Lipids of early Anopheles gambiae embryos from control dsRNA-injected mothers

Embryos were collected 4–6 hours after laying from blood-fed Anopheles gambiae females injected with control GFP dsRNA, and their lipids were extracted with chloroform and methanol and measured by reverse-phase LC-MS. Mosquito eggs are provisioned by the mother with yolk lipids, largely triglycerides, that fuel embryonic development.

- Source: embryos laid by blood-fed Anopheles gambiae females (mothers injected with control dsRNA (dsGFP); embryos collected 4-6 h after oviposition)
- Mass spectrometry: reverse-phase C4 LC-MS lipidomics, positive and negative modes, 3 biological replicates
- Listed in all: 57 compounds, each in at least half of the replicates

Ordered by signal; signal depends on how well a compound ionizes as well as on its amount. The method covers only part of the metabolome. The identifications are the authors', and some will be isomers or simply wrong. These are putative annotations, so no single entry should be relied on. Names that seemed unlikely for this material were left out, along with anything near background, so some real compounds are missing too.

rank	metabolite
1	TG 16:0_16:1_16:1
2	TG 16:0_16:1_18:1
3	TG 16:0_16:0_16:1
4	TG 16:0_16:0_18:1
5	TG 16:1_16:1_18:1
6	TG 16:0_18:1_18:1
7	TG 16:1_16:1_16:1
8	TG 16:1_18:1_18:1
9	TG 14:0_16:1_16:1
10	TG 16:0_18:0_18:1
11	TG 14:0_16:0_16:1
12	PC 32:2
13	PC 32:1
14	TG 18:1_18:1_18:1
15	TG 16:1_16:1_18:2
16	DG 16:0_18:1
17	PC 34:1
18	DG 16:1_18:1
19	PC 34:3
20	TG 18:1_18:2_18:2
21	DG 16:1_16:1
22	PC 36:4
23	TG 18:1_18:1_18:2
24	PC 36:3
25	PE 16:0_16:1
26	PE 16:0_18:1
27	PE 16:1_18:1
28	DG 18:1_18:1
29	PC 36:1
30	PC 30:1
31	PE 16:1_16:1
32	PE 18:1_18:1
33	DG 18:1_18:2
34	DG 16:1_18:2
35	Cer 14:1;O2/20:0
36	Cer 14:1;O2/22:0
37	PE 16:1_18:2
38	PE 18:1_20:4
39	PE 18:0_18:1
40	PE 18:1_18:2
41	PS 18:1_18:1
42	PS 16:0_18:1
43	PS 18:0_18:1
44	PC 30:0
45	HexCer 14:1;O2/20:0
46	PE 18:0_20:4
47	PA 16:1_18:1
48	Cer 14:0;O2/18:0
49	Cer 14:1;O2/18:0
50	PE 16:1_18:3
51	PC 16:1_18:1
52	PI 18:0_20:4
53	PS 18:0_20:4
54	PI 16:0_18:1
55	PI 18:1_18:2
56	PI 16:1_18:1
57	PI 18:1_18:1

Triglycerides built mainly from palmitic (16:0), palmitoleic (16:1) and oleic (18:1) chains head the list, followed by phosphatidylcholines and diglycerides, with phosphatidylethanolamines further down. Ceramides with a 14-carbon sphingoid base fit the short sphingoid chains typical of insects.